== Polar metabolites detected in whole wild-type zebrafish larvae at 4 days post fertilization ==

Whole wild-type zebrafish larvae were pooled at 4 days post fertilization and snap frozen. Their polar metabolites were extracted and measured by targeted GC-MS/MS after methoximation and silylation. The panel covers amino acids, organic acids of central carbon metabolism, sugars and sugar phosphates, polyols, nucleobases and nucleosides.

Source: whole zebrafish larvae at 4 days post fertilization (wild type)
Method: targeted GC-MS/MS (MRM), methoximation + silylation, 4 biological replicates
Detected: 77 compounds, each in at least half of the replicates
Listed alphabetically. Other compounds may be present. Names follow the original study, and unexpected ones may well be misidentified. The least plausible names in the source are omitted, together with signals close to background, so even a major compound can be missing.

2-Aminoadipic acid
2-Aminobutyric acid
2-Hydroxybutyric acid
2-Hydroxyglutaric acid
2-Hydroxyisobutyric acid
2-Oxoglutaric acid
3-Hydroxypropionic acid
3-Phosphoglyceric acid
4-Hydroxybenzoic acid
5-Aminopentanoic acid
Adenine
Adenosine
Alanine
Arabitol
Asparagine
Aspartic acid
cis-Aconitic acid
Citric acid
Creatinine
Cytosine
Dihydrouracil
Dihydroxyacetone phosphate
Erythritol
Ethanolamine
Fructose
Fumaric acid
GABA
Glucaric acid
Gluconic acid
Glucosamine
Glucose
Glucose 6-phosphate
Glutamic acid
Glutamine
Glutaric acid
Glyceric acid
Glycerol
Glycerol 2-phosphate
Glycine
Glycolic acid
Guanine
Hydroxyproline
Hypoxanthine
Isocitric acid
Isoleucine
Lactic acid
Leucine
Lysine
Malic acid
Methionine
N-Acetylaspartic acid
N-Acetylneuraminic acid
Nicotinamide
Nicotinic acid
Ornithine
Oxalic acid
Pantothenic acid
Phenylalanine
Phosphoenolpyruvic acid
Phosphoethanolamine
Proline
Putrescine
Pyridoxal
Pyroglutamic acid
Pyruvic acid
Ribulose 5-phosphate
Serine
Succinic acid
Threonic acid
Threonine
Thymine
Tryptophan
Tyrosine
Uracil
Valine
Xanthine
Xylitol

The panel spans glycolysis and the TCA cycle (3-phosphoglyceric acid, phosphoenolpyruvic acid, pyruvic acid, citric, isocitric, 2-oxoglutaric, succinic, fumaric and malic acids), most proteinogenic amino acids, and purine and pyrimidine bases with breakdown products such as hypoxanthine, xanthine and dihydrouracil. Arginine is not in the list; under this derivatization it is typically read as ornithine.